Metabolite differences between stems and leaves of the wild oil camellia Camellia lanceoleosa

Camellia lanceoleosa is a wild diploid member of the oil-camellia group (section Oleifera), relatives of the tea plant whose seeds are rich in unsaturated fatty acids. Stems and fresh leaves were frozen in liquid nitrogen and freeze-dried, then extracted with 70% methanol. The extracts were profiled by widely targeted UPLC-MS/MS on a triple-quadrupole instrument in multiple-reaction-monitoring mode, which gives relative peak areas for a predefined panel of compounds.

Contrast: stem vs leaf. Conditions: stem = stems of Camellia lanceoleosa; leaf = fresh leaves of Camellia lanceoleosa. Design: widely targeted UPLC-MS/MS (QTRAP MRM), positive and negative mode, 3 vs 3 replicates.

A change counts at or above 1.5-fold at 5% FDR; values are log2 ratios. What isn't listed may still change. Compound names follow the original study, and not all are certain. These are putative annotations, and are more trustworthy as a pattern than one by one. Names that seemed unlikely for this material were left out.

Of 49 compounds tested, 26 were higher and 15 lower in “stem” than in “leaf”.

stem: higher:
LPE 18:2: +3.9, 3/3 agree; Agmatine: +3.0, 3/3 agree; LPE 18:0: +2.7, 3/3 agree; LPE 18:1: +2.7, 3/3 agree; LPC 14:0: +2.6, 3/3 agree; MG 18:2: +2.4, 3/3 agree; 9,10,13-TriHOME: +2.3, 3/3 agree; LPE 16:0: +2.3, 3/3 agree; MG 18:3: +2.3, 3/3 agree; LPC 18:2: +2.2, 3/3 agree; 9-HODE: +2.0, 3/3 agree; 13-HODE: +1.9, 3/3 agree; LPC 18:3: +1.9, 3/3 agree; LPC 18:1: +1.9, 3/3 agree; Cadaverine: +1.9, 3/3 agree; Lauric acid: +1.8, 3/3 agree; LPC 18:0: +1.8, 3/3 agree; Isorhamnetin: +1.6, 3/3 agree; LPE 18:3: +1.6, 3/3 agree; Isorhamnetin 3-O-glucoside: +1.3, 3/3 agree; 13-Hydroxyoctadecatrienoic acid: +1.1, 3/3 agree; Linoleic acid: +0.9, 3/3 agree; Astragalin: +0.8, 3/3 agree; LPC 16:0: +0.8, 3/3 agree; 2-Aminoadipic acid: +0.8, 3/3 agree; N-Acetylputrescine: +0.7, 3/3 agree.

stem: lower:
Afzelin: -6.3, 3/3 agree; Myricetin: -6.1, 3/3 agree; Camelliaside A: -5.3, 3/3 agree; Gallocatechin: -4.9, 3/3 agree; Afzelechin: -4.0, 3/3 agree; Avicularin: -3.4, 3/3 agree; Guaijaverin: -3.3, 3/3 agree; Myricetin 3-galactoside: -2.2, 3/3 agree; Myricetin 3-glucoside: -2.0, 3/3 agree; Taxifolin: -2.0, 3/3 agree; Quercitrin: -1.7, 3/3 agree; Quercetin: -1.5, 3/3 agree; Spermine: -1.3, 3/3 agree; Naringenin chalcone: -1.1, 3/3 agree; MG 16:0: -0.6, 3/3 agree.

Leaves carry far more flavonol glycosides such as afzelin, camelliaside A, avicularin and guaijaverin, and more of the flavan-3-ols gallocatechin and afzelechin. Stems are higher in lysophospholipids (LPE and LPC species), the monoacylglycerols MG 18:2 and MG 18:3, and oxidized linoleate products such as 9-HODE, 13-HODE and TriHOME, along with the amines agmatine and cadaverine. Amounts are relative peak areas per dry weight in tissues of very different make-up, so they compare each compound between organs and not compounds with each other.